## Metabolites annotated in plasma of patients treated with linezolid (positive ion mode)

Plasma was taken from patients 48 hours after the start of treatment with linezolid, an oxazolidinone antibiotic that inhibits bacterial protein synthesis and can lower platelet counts with prolonged use. The study searched for plasma metabolites that could predict later thrombocytopenia. Compounds were annotated by untargeted reversed-phase liquid chromatography and tandem mass spectrometry in positive ion mode, with putative identities from spectral library matching.

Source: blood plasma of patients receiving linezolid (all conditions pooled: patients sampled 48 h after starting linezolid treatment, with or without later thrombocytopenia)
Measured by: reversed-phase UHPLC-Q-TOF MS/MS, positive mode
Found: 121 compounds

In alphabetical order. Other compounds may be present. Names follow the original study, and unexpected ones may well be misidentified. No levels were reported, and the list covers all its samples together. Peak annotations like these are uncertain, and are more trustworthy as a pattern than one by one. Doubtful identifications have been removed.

1,3-Dimethyluric acid
3-Methylxanthine
4-Pyridoxic acid
5'-Methylthioadenosine
5-Hydroxyindoleacetic acid
7-Methylguanine
Acetaminophen
Acetaminophen glucuronide
AMP
Arginine
Betaine
Biliverdin
Caffeine
CAR 10:0
CAR 12:0
CAR 14:0
CAR 16:0
CAR 18:0
CAR 18:1
CAR 2:0
CAR 3:0
CAR 4:0
CAR 5:0
CAR 6:0
CAR 8:0
Carnitine
Chenodeoxycholic acid
Choline
Citrulline
Cortisol
Cortisone
Cotinine
Creatine
Creatinine
Deoxycarnitine
Ergothioneine
gamma-Glu-Leu
gamma-Glu-Tyr
Glutamic acid
Glutamine
Glycochenodeoxycholic acid
Glycocholic acid
Hippuric acid
Histidine
Homoarginine
Hydroxycotinine
Hypoxanthine
Indole-3-acetic acid
Indolelactic acid
Inosine
Isoleucine
Isovalerylglycine
Kynurenic acid
Kynurenine
Linezolid
Linolenic acid
LPC 14:0
LPC 15:0
LPC 16:0
LPC 16:1
LPC 17:0
LPC 18:0
LPC 18:1
LPC 18:2
LPC 18:3
LPC 20:1
LPC 20:2
LPC 20:3
LPC 20:4
LPC 20:5
LPC 22:4
LPC 22:5
LPC 22:6
LPC O-16:0
LPC O-16:1
LPC O-18:0
LPC O-18:1
Lysine
Methionine
Methionine sulfoxide
Methyladenosine
Methylhistidine
Methylimidazoleacetic acid
N-Acetylmethionine
N-Acetylneuraminic acid
N-Acetylphenylalanine
N-Acetylputrescine
N-Acetylthreonine
N-Acetyltryptophan
N1-Methyl-2-pyridone-5-carboxamide
N2,N2-Dimethylguanosine
N4-Acetylcytidine
Nicotinamide
Nicotinic acid
Ornithine
Pantothenic acid
Phenylacetic acid
Phenylacetylglutamine
Phenylalanine
Pipecolic acid
Pro-Hyp
Proline
Pseudouridine
Pyroglutamic acid
Riboflavin
SDMA
SM 34:1;O2
SM 34:2;O2
Taurine
Theobromine
Theophylline
Threonine
Trigonelline
Trimethylamine N-oxide
Tryptophan
Tyrosine
Uric acid
Urocanic acid
Valine
Xanthine
Xanthosine

Linezolid itself is among the annotated compounds, as are acetaminophen, caffeine and its metabolites, and the nicotine metabolites cotinine and hydroxycotinine, all of which reflect drugs, diet or tobacco exposure. The endogenous compounds include a series of acylcarnitines from acetylcarnitine to long-chain species, many lysophosphatidylcholines, bile acid conjugates, and the steroid hormones cortisol and cortisone.